## Gly-Pro

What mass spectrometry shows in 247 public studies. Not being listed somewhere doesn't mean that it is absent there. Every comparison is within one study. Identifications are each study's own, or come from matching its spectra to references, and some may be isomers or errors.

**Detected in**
  feces (Mus musculus) — 28 studies
  feces (Homo sapiens) — 23 studies
  liver (Mus musculus) — 13 studies
  blood serum (Homo sapiens) — 9 studies
  saliva (Homo sapiens) — 7 studies
  colon contents (Mus musculus) — 7 studies
  urine (Homo sapiens) — 6 studies
  blood plasma (Homo sapiens) — 5 studies
  cecal contents (Mus musculus) — 4 studies
  rumen fluid (Bos taurus) — 3 studies
  intestinal contents (Mus musculus) — 3 studies
  blood plasma (Mus musculus) — 3 studies
  feces (Bos taurus) — 2 studies
  cecal contents (Gallus gallus) — 2 studies
  intestinal contents (Larimichthys crocea) — 2 studies
  colon (Mus musculus) — 2 studies
  brain (Mus musculus) — 2 studies
  blood serum (Mus musculus) — 2 studies
  liver (Oncorhynchus mykiss) — 2 studies
  blood serum (Rattus norvegicus) — 2 studies
  liver (Rattus norvegicus) — 2 studies
  feces (Rattus norvegicus) — 2 studies
  blood serum (Sus scrofa) — 2 studies
  intestinal contents (Acrossocheilus fasciatus) — 1 study
  salivary gland (Aedes aegypti) — 1 study
  skin (Ahaetulla prasina) — 1 study
  leaf (Amaranthus caudatus) — 1 study
  leaf (Amaranthus cruentus) — 1 study
  leaf (Amaranthus hypochondriacus) — 1 study
  jejunal contents (Anas platyrhynchos) — 1 study
  feces (Andrias davidianus) — 1 study
  whole plant (Arabidopsis thaliana) — 1 study
  leaf (Arabidopsis thaliana) — 1 study
  leaf (Arabidopsis thaliana with Pseudomonas syringae) — 1 study
  mycelium (Aspergillus fumigatus) — 1 study
  fruiting body (Auricularia heimuer) — 1 study
  cultured cells (Bacteria) — 1 study
  whole organism (Bombyx mori) — 1 study
  liver (Bos grunniens) — 1 study
  jejunum (Bos grunniens) — 1 study
  jejunum (Bos grunniens with Escherichia coli) — 1 study
  jejunum (Bos grunniens with Escherichia coli with Pediococcus pentosaceus) — 1 study
  jejunal contents (Bos taurus) — 1 study
  rectal contents (Bos taurus) — 1 study
  mammary gland (Bos taurus) — 1 study
  blood serum (Bos taurus) — 1 study
  rectal contents (Capra hircus) — 1 study
  rumen fluid (Capra hircus) — 1 study
  ovary (Capra hircus) — 1 study
  uterus (Capra hircus) — 1 study
  feces (Cervus elaphus) — 1 study
  seed (Chenopodium album) — 1 study
  seed (Chenopodium formosanum) — 1 study
  seed (Chenopodium quinoa) — 1 study
  cultured cells (Chlorella) — 1 study
  cultured cells (Chlorella sp.) — 1 study
  cultured cells (Chromochloris zofingiensis) — 1 study
  pistil (Clematis) — 1 study
  sperm (Crassostrea gigas) — 1 study
  oocytes (Crassostrea gigas) — 1 study
  root (Cucurbita pepo) — 1 study
  hindgut (Cyprinus carpio) — 1 study
  hindgut (Cyprinus carpio with Aeromonas hydrophila) — 1 study
  intestinal contents (Cyprinus carpio) — 1 study
  mycelium (Cytospora chrysosperma) — 1 study
  head (Drosophila melanogaster) — 1 study
  gut (Eisenia fetida) — 1 study
  liver (Eleutheronema tetradactylum) — 1 study
  biofilm (Enterococcus faecalis) — 1 study
  mycelium (Fusarium oxysporum) — 1 study
  breast muscle (Gallus gallus) — 1 study
  cecum (Gallus gallus) — 1 study
  liver (Gallus gallus) — 1 study
  tuber (Gastrodia elata with Heyndrickxia coagulans) — 1 study
  mycelium (Glomerella cingulata) — 1 study
  root (Glycine max) — 1 study
  cultured cells (Hannaella zeae) — 1 study
  cultured cells (Helicobacter pylori) — 1 study
  erythroblasts (Homo sapiens) — 1 study
  liver (Homo sapiens) — 1 study
  colorectal tumor (Homo sapiens) — 1 study
  nasal lavage fluid (Homo sapiens) — 1 study
  HEK293 cells (Homo sapiens) — 1 study
  diabetic foot ulcer (Homo sapiens with Staphylococcus aureus) — 1 study
  thrombus (Homo sapiens) — 1 study
  seminal plasma (Homo sapiens) — 1 study
  platelets (Homo sapiens) — 1 study
  semen (Homo sapiens) — 1 study
  colorectum (Homo sapiens) — 1 study
  THP-1 cells (Homo sapiens) — 1 study
  mycelium (Kitasatospora aureofaciens) — 1 study
  cultured cells (Komagataella phaffii) — 1 study
  forewing (Lycorma delicatula) — 1 study
  hemolymph (Macrobrachium rosenbergii) — 1 study
  intestinal contents (Micropterus salmoides) — 1 study
  hippocampus (Mus musculus) — 1 study
  duodenal contents (Mus musculus) — 1 study
  jejunal contents (Mus musculus) — 1 study
  ileal contents (Mus musculus) — 1 study
  feces (Mus musculus with Romboutsia ilealis) — 1 study
  oral squamous cell carcinoma (Mus musculus) — 1 study
  femur (Mus musculus) — 1 study
  hepatocellular carcinoma (Mus musculus) — 1 study
  feces (Mus musculus with Rhizopus microsporus) — 1 study
  jejunum (Mus musculus) — 1 study
  tumor-associated macrophages (Mus musculus) — 1 study
  frontal lobe (Mus musculus) — 1 study
  MSIE cells (Mus musculus) — 1 study
  feces (Mus musculus with Saccharomyces boulardii) — 1 study
  gastrocnemius muscle (Mus musculus) — 1 study
  intestine (Mus musculus) — 1 study
  heart (Mus musculus) — 1 study
  colonic contents (Mus musculus) — 1 study
  gut contents (Mus musculus) — 1 study
  kidney (Mus musculus) — 1 study
  bone marrow monocytes (Mus musculus) — 1 study
  blood plasma (Oryctolagus cuniculus) — 1 study
  abdominal aorta (Oryctolagus cuniculus) — 1 study
  blood plasma (Ovis aries) — 1 study
  rumen fluid (Ovis aries) — 1 study
  feces (Ovis aries) — 1 study
  rhizome (Paris fargesii) — 1 study
  rhizome (Paris forrestii) — 1 study
  rhizome (Paris polyphylla var. yunnanensis) — 1 study
  hepatopancreas (Penaeus vannamei) — 1 study
  mycelium (Penicillium italicum) — 1 study
  hemolymph (Plagiodera versicolora) — 1 study
  cultured cells (Pseudomonas aeruginosa) — 1 study
  cecal contents (Rattus norvegicus) — 1 study
  colon (Rattus norvegicus) — 1 study
  esophagus (Rattus norvegicus) — 1 study
  kidney (Rattus norvegicus) — 1 study
  urine (Rattus norvegicus) — 1 study
  cultured cells (Saccharomyces cerevisiae) — 1 study
  bark (Salix integra) — 1 study
  bark (Salix miyabeana) — 1 study
  bark (Salix × jiangsuensis) — 1 study
  liver (Silurus meridionalis) — 1 study
  intestinal contents (Siniperca chuatsi) — 1 study
  cultured cells (Staphylococcus aureus) — 1 study
  cultured cells (Streptomyces ambofaciens) — 1 study
  cultured cells (Streptomyces clavuligerus) — 1 study
  cultured cells (Streptomyces virginiae) — 1 study
  blood plasma (Sus scrofa) — 1 study
  feces (Sus scrofa) — 1 study
  colon contents (Sus scrofa) — 1 study
  milk (Sus scrofa) — 1 study
  sausage (Sus scrofa) — 1 study
  pupa (Telenomus remus) — 1 study
  feces (Trachemys scripta elegans) — 1 study
  fruiting body (Tremella fuciformis) — 1 study
  mycelium (Verticillium dahliae) — 1 study
  compost (microbial community) — 1 study
  rhizosphere soil (microbial community with Carthamus tinctorius) — 1 study
  compost (microbial community with Agaricus bisporus) — 1 study
  hindgut (microbial community with Bombus terrestris) — 1 study

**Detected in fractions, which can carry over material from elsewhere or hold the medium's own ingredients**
  cell suspension culture, soluble fraction (Arabidopsis thaliana) — 1 study
  cultured cells, culture medium (Bacillus subtilis) — 1 study
  root apoplastic fluid, culture medium (Brassica rapa with Pseudomonas sp.) — 1 study
  cultured cells, culture medium (Enterococcus faecium) — 1 study
  cultured cells, culture medium (Myxococcus xanthus) — 1 study
  cultured cells, culture medium (Saccharomyces cerevisiae) — 1 study
  cultured cells, culture medium (Sphingomonas montis) — 1 study
  root exudates (Zostera marina) — 1 study
  gut microbiome culture, culture medium (microbial community) — 1 study

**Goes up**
  COVID-19 convalescents with antibodies vs healthy [human blood plasma]: 3.3× (n=17)
  COVID-19 convalescents with faded antibodies vs healthy [human blood plasma]: 5.1× (n=30)
  confrontation culture with fungal pathogen vs KH13 grown alone [mycelium of Streptomyces strain KH13 (Streptomyces virginiae) scraped from CPDA plates]: 18× (n=3)
  Sphingomonas paucimobilis-conditioned vs uninoculated LB medium [LB broth culture supernatant for Sphingomonas paucimobilis]: 17× (n=3)
  co-culture with Lactobacillus crispatus vs Gardnerella vaginalis alone [culture supernatants of vaginal bacteria]: 3.4× (n=3)
  co-culture with Lactobacillus iners vs Gardnerella vaginalis alone [culture supernatants of vaginal bacteria]: 2× (n=3)
  0.2 µM DZNep (4 days) vs DMSO [human erythroblasts differentiated in culture from cord blood CD34+ cells]: 2.8× (n=3)
  12 months vs 6 months, vaginally delivered non-allergic infants [feces of human infants at risk of allergy]: 2.5× (n=39)
  DSS-induced colitis vs control [feces of C57BL/6J mice]: 2.1× (n=5)
  inflammatory bowel disease vs healthy controls [human feces]: 3.8× (n=43)
  virulent Psm ES4326 vs mock infiltration (48 h), local leaves [infiltrated local rosette leaves of 4-5-week-old Arabidopsis thaliana Col-0 plants]: 1.8× (n=6)
  intermittent fasting vs control [liver tissue of mice with MAFLD-associated hepatocellular carcinoma]: 2.7× (n=5)
  mild to moderate hepatic steatosis vs healthy liver [liver of 90-week-old Rhode Island Red hens]: 2.8× (n=7)
  200 mM NaCl vs water (1 day) [roots of Cucurbita pepo cv. Xinhu 105 seedlings]: 2× (n=3)
  storage at 20 °C for 6 days vs day 0 [preservative-free low-temperature pork sausage in natural porcine casing]: 1.9× (n=6)
  storage at 20 °C for 8 days vs day 0 [preservative-free low-temperature pork sausage in natural porcine casing]: 2.5× (n=6)
  storage at 20 °C for 10 days vs day 0 [preservative-free low-temperature pork sausage in natural porcine casing]: 2.6× (n=6)
  storage at 20 °C for 12 days vs day 0 [preservative-free low-temperature pork sausage in natural porcine casing]: 2.9× (n=6)
  gonadotropin-treated idiopathic hypogonadotropic hypogonadism vs healthy [seminal plasma of men]: 3.2× (n=13)

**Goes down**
  infants vs their mothers, 3 months postpartum [stool of human infants vs stool of postpartum mothers]: 6× (n=41)
  DSS-induced colitis vs healthy [feces of mice]: 1.9× (n=9)
  cefaclor exposure vs no antibiotic [feces of male C57BL/6J mice]: 1.5× (n=10)
  wild vs captive red deer [feces of Gansu red deer (Cervus elaphus kansuensis)]: 2.2× (n=6)
  heat stress (39 °C, 10 h/day, 7 days) vs normal temperature, both with saline gavage [liver of 8-week-old Kunming mice]: 1.8× (n=3)
  apple orchard intercropping at Lijiang vs soybean–safflower rotation at Chenghai [rhizosphere soil of flowering safflower (Carthamus tinctorius) in field plots in Yunnan]: 2.9× (n=6)